Polar metabolites of aortic valve cusps from control-fed rabbits, positive-ion LC-MS

Aortic valve cusps (left coronary cusp) were collected from male New Zealand rabbits kept on standard chow for 7 weeks. They serve as controls for a model of calcific aortic valve stenosis driven by a high-cholesterol diet with vitamin D2 supplementation. Frozen cusps were extracted in methanol, acetone and water and analysed by untargeted reverse-phase LC-MS in positive ion mode. Structural isomers were not resolved, so several names stand for more than one compound.

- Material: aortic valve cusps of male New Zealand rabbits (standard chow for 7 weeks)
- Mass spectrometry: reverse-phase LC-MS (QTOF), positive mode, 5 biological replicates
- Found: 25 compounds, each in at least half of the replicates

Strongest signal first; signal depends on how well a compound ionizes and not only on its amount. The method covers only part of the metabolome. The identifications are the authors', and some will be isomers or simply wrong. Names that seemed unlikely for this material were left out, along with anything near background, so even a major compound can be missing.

Creatine; Methyl 4-aminobutyrate or Betaine; Nicotinamide; Hypoxanthine; Phosphocholine; Carnitine precursor or Acetylcholine; Glutamine; Amino acid C6; Glutamic acid or N-Acetylserine or N-Methylaspartic acid or O-Acetylserine; Taurine; Proline; Alanine or Sarcosine: found in 4 of 5; Phenylalanine; Ketoleucine; Guanosine; Arginine; Mannosamine; Trimethyllysine; 1-Pyrroline-4-hydroxy-2-carboxylic acid or Pyroglutamic acid: found in 3 of 5.
Methionine: found in 4 of 5; 1-Methylhistidine: found in 4 of 5; Uridine: found in 3 of 5; Trigonelline: found in 3 of 5; Phosphoethanolamine: found in 4 of 5; Deoxyguanosine or Adenosine: found in 3 of 5.

Creatine heads the list. Free amino acids, including glutamine, proline and phenylalanine, make up much of the remainder. The valve was rinsed, but some blood-derived metabolites may still contribute.